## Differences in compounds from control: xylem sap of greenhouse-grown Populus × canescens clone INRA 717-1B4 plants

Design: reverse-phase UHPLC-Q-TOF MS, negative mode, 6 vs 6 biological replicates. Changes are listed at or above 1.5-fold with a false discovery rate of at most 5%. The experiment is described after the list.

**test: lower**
- Populin | 20×, 2/2 agree
- G(8-O-4)X(8-O-4)X | 16×, 5/5 agree
- G(8-O-4)G(8-O-4)S(8-8)S | 7.6×, 3/3 agree
- G(8-O-4)S(8-O-4)X(8-O-4)X | 7.4×, 2/2 agree
- threo-Guaiacylglycerol beta-coniferyl ether | 6×, 6/6 agree
- G(8-O-4)G(8-O-4)S(8-5)G | 5.3×, 6/6 agree
- G(8-O-4)X | 5×, 6/6 agree
- 2'-O-Acetylsalicin | 3.8×, 6/6 agree
- G(8-O-4)S(8-5)G | 3.7×, 6/6 agree
- Salicortin | 3.5×, 6/6 agree
- Caffeic acid 3-glucoside | 3.4×, 5/6 agree
- Salicylic acid glucoside | 3.1×, 6/6 agree
- 7-O-Methylnaringenin furanosyl-(1-6)-glucopyranoside | 3×, 6/6 agree
- 2-Hydroxybenzyl alcohol | 2.9×, 6/6 agree
- G(8-O-4)S | 2.8×, 6/6 agree
- Gentisic acid 5-O-glucoside | 2.8×, 6/6 agree
- G(8-O-4)G | 2.7×, 6/6 agree
- Salirepin | 2.5×, 6/6 agree
- Trichocarposide | 2.5×, 6/6 agree
- Vanillic acid glucoside | 2.4×, 6/6 agree
- 1-O-p-Coumaroyl-beta-D-glucose | 2.4×, 5/6 agree
- Tremulacin | 2×, 6/6 agree
- Isograndidentatin A | 2×, 6/6 agree
- Galloyl glucose | 1.9×, 6/6 agree
- Syringic acid glucoside | 1.8×, 5/5 agree

The comparison: 8.0 mM vs 2.0 mM nitrate. Poplars (Populus × canescens, clone INRA 717-1B4) grown on nitrate received either 8 mM or 2 mM KNO3 for three weeks before harvest. Sap was then collected from decapitated stumps by natural root pressure. Salicinoids and oligolignols are phenolic compounds that poplar produces in abundance, and their levels often decline when nitrogen is plentiful.

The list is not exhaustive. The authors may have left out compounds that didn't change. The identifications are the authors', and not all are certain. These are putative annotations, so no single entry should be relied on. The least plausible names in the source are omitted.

Abundant nitrate lowers a broad set of phenolics. Populin falls most (20.1-fold), followed by oligolignols such as G(8-O-4)X(8-O-4)X and G(8-O-4)G(8-O-4)S(8-8)S, and then by salicinoids and phenolic glucosides.